== Plasma triacylglycerol species in healthy adults 9 h into a day of high-carbohydrate meals versus the fasted state ==

After a day of high-carbohydrate meals taken with deuterium-labelled water and an overnight fast, healthy volunteers gave a fasting blood sample. They then ate a carbohydrate-rich breakfast and, 4 h later, a large carbohydrate-rich lunch, with plasma drawn hourly, so the 9 h sample falls about 5 h after lunch. De novo lipogenesis turns surplus carbohydrate into palmitate and related saturated and monounsaturated fatty acids, which are exported from the liver in triacylglycerols. Lipids were profiled by direct-infusion mass spectrometry as sum compositions.

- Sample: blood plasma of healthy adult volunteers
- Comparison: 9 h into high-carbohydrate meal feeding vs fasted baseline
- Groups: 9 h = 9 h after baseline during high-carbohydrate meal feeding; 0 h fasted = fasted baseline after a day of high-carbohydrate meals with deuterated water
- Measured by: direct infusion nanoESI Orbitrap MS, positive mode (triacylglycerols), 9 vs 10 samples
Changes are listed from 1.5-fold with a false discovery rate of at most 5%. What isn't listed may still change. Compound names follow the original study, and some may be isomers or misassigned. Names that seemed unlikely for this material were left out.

Of 35 compounds tested, 13 were higher and none lower in “9 h” than in “0 h fasted”.

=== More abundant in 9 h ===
molecule	fold_change	replicates_agreeing
TG 46:1	12-fold	9/9
TG 46:2	12-fold	9/9
TG 48:0	12-fold	9/9
TG 49:1	7.7-fold	9/9
TG 49:2	3.9-fold	9/9
TG 48:1	3.3-fold	9/9
TG 48:3	3.1-fold	9/9
TG 48:2	2.5-fold	9/9
TG 54:2	2.4-fold	9/9
TG 50:1	2.1-fold	9/9
TG 53:2	2-fold	9/9
TG 51:2	1.7-fold	9/9
TG 54:3	1.7-fold	8/9

Short triacylglycerols with few double bonds (46:1, 46:2, 48:0) showed the largest increases over fasting. Odd-chain species (49:1, 49:2) rose as well, and since odd-chain fatty acids come mainly from the diet rather than de novo lipogenesis, meal fat probably accounts for part of the change.